## Medium conditioned on mouse white adipocytes after forskolin treatment versus untreated adipocytes

Mouse white adipocytes differentiated in culture from adipose stromal vascular cells were given forskolin on the last two days of differentiation. Forskolin activates adenylyl cyclase and raises cAMP, mimicking β-adrenergic stimulation, which triggers fat breakdown and induces brown-like (beige) features in white adipocytes. After washing, cells conditioned fresh serum-free medium for 24 hours, and the medium's small molecules were compared with those from untreated adipocytes by GC-MS.

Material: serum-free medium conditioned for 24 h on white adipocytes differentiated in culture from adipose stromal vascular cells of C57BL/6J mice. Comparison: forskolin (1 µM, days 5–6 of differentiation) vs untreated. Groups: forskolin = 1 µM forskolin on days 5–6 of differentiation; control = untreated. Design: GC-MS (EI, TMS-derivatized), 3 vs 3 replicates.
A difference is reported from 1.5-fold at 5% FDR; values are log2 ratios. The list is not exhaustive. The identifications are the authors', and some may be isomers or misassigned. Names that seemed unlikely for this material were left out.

Of 44 compounds compared, 6 were higher and 9 lower in “forskolin” than in “control”.

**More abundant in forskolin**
- Glycerol  +1.8, 3/3 agree
- 3-Hydroxyisovaleric acid  +1.1, 3/3 agree
- Valine  +0.9, 3/3 agree
- Urea  +0.8, 3/3 agree
- 3-Hydroxyisobutyric acid  +0.7, 3/3 agree
- 3-Methyl-2-oxobutanoic acid  +0.6, 3/3 agree

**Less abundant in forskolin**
- Nicotinamide  -2.2, 3/3 agree
- Aspartic acid  -1.5, 3/3 agree
- MG 16:0  -0.9, 3/3 agree
- Glucose  -0.9, 3/3 agree
- Tryptophan  -0.9, 3/3 agree
- Citrulline  -0.7, 3/3 agree
- Cysteine  -0.6, 3/3 agree
- Leucine  -0.6, 3/3 agree
- Uridine  -0.6, 3/3 agree

Glycerol, a marker of lipolysis, rises 3.6-fold, fitting cAMP-driven fat breakdown. Several breakdown products of branched-chain amino acids, including 3-hydroxyisovaleric acid, 3-hydroxyisobutyric acid and 3-methyl-2-oxobutanoic acid, are also higher. Glucose and several medium nutrients such as nicotinamide and aspartic acid are lower in the medium of treated cells.